Title: Serum metabolites in Wistar rats after five weeks of drinking-water ethanol and 24 h withdrawal (positive-mode LC-MS)

Wistar rats received 6% ethanol in their drinking water for five weeks and were then withdrawn from ethanol for 24 hours, a standard way to induce alcohol withdrawal signs; controls drank plain water. Serum collected by cardiac puncture was extracted with methanol and analysed by untargeted reverse-phase liquid chromatography–mass spectrometry in positive ion mode. Chronic alcohol is known to disturb the gut microbiota and intestinal barrier as well as hepatic fatty acid oxidation.

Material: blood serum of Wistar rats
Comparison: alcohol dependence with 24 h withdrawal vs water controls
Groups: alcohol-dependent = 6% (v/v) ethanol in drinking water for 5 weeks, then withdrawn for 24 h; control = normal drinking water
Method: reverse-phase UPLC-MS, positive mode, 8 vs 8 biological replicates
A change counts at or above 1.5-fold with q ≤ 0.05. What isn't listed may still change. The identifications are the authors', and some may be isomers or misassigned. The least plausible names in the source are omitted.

Of 44 compounds compared, 2 were higher and 7 lower in “alcohol-dependent” than in “control”.

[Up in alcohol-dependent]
Metabolite	Fold change	Replicates agreeing
LPE 16:1	1.9×	7/8
Glycerophosphocholine	1.8×	8/8

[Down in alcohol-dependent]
Molecule	Fold change	Replicates agreeing
Phenylacetylglycine	1.9×	8/8
CAR 14:0	1.9×	8/8
CAR 16:0	1.9×	8/8
CAR 12:0	1.9×	8/8
Lysine	1.7×	8/8
Creatine	1.6×	8/8
Taurine	1.5×	8/8

Medium- and long-chain acylcarnitines (C12:0, C14:0, C16:0), the carriers that move fatty acids into mitochondria for oxidation, were all lower in the ethanol-withdrawn rats, as were lysine, creatine and taurine. Phenylacetylglycine, which is formed in the host from phenylacetate produced by gut bacteria, was also lower, while lysophosphatidylethanolamine 16:1 and glycerophosphocholine, both phospholipid breakdown products, were higher. Because blood was taken during withdrawal, these differences reflect the combined effect of prior drinking and its abrupt cessation.